Bone marrow aspirate plasma versus blood plasma in rhesus macaques early in Plasmodium knowlesi infection

During a Plasmodium knowlesi infection time course in rhesus macaques, blood plasma and plasma from iliac crest bone marrow aspirates were collected at the same time points into EDTA. This comparison uses the first time point. Amino acids and biogenic amines were quantified by targeted LC-MS/MS.

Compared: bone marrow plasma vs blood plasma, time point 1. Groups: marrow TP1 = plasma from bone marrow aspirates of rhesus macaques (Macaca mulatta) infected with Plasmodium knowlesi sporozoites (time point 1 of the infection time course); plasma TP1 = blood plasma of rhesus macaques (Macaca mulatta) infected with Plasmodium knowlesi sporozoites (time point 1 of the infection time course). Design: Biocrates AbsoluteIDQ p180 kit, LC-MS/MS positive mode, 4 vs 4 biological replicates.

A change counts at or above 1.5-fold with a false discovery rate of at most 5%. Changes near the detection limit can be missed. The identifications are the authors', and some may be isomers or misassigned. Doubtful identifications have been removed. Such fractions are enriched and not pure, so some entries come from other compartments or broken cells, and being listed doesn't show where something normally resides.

Of 33 compounds tested, 6 were higher and none lower in “marrow TP1” than in “plasma TP1”.

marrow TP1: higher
- Serotonin [11×, 4/4 agree]
- Spermidine [8×, 4/4 agree]
- Aspartic acid [3.9×, 4/4 agree]
- Spermine [3.6×, 4/4 agree]
- Glutamic acid [1.9×, 4/4 agree]
- Taurine [1.6×, 4/4 agree]

Marrow fluid carries more serotonin, spermidine, spermine, aspartate, glutamate and taurine, and the same pattern is seen at every sampling point, though less strongly at the fourth and fifth. All of these are concentrated inside cells, and serotonin in particular is stored in platelets. The difference may therefore reflect release from marrow cells or platelets during aspiration and processing, not only the composition of the extracellular fluid.